**Metabolites in shoot apical meristems of wild-type papaya (Carica papaya) line ZB, positive ion mode**

Shoot apical meristems from untransformed papaya plants of the ZB line were profiled by widely targeted LC-MS/MS in positive ion mode. These plants are the background for overexpressing CpSVP-Yp, a Y-specific MADS-box gene. The study proposes that this gene promotes peduncle elongation through auxin and gibberellin.

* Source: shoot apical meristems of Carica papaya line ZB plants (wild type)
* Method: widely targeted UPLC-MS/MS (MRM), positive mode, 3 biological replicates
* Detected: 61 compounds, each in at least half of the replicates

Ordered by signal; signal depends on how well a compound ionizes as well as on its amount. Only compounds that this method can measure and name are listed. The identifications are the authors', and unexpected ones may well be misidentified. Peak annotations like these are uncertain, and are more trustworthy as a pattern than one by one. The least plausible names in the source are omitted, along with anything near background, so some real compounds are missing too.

1. Arginine
2. Adenosine
3. Valine
4. LPC 18:2
5. Isoquercitrin (tentative)
6. Spermine
7. LPC 16:0
8. trans-4-Hydroxyproline
9. Pantothenic acid
10. Phenylalanine
11. Trigonelline
12. Tyrosine
13. Pipecolic acid
14. Pyroglutamic acid
15. Methionine sulfoxide
16. Ala-Leu
17. Histidine
18. LPC 18:1
19. Proline
20. Phe-Ala
21. Guanosine
22. Citrulline
23. Val-Leu
24. Val-Phe
25. gamma-Glu-Leu
26. LPE 18:2
27. MG 18:2
28. Methionine
29. Leu-Leu
30. LPC 18:3
31. 4-Hydroxycinnamic acid
32. LPC 18:0
33. Choline
34. Phe-Ser
35. 5'-Methylthioadenosine
36. Leu-Phe
37. Pro-Leu
38. Astragalin
39. LPE 16:0
40. AMP
41. MG 16:0
42. Phosphocholine
43. Spermidine
44. LPE 18:1
45. Riboflavin
46. Tyramine
47. Deoxyadenosine
48. LPE 18:3
49. Guanine
50. Nicotinic acid
51. Asp-Phe
52. Phe-Phe
53. Leu-Arg
54. S-Adenosylhomocysteine
55. Pyridoxal
56. Scopoletin
57. Deoxycytidine
58. Indole-3-acetic acid
59. IMP
60. Scopolin
61. Digalactosyl monoacylglycerol 18:2

Arginine, adenosine and valine give the strongest signals. They are followed by lysophosphatidylcholines, the polyamine spermine, hydroxyproline and other amino acids, and many short dipeptides. The auxin indole-3-acetic acid is detected, but only near the bottom of the list.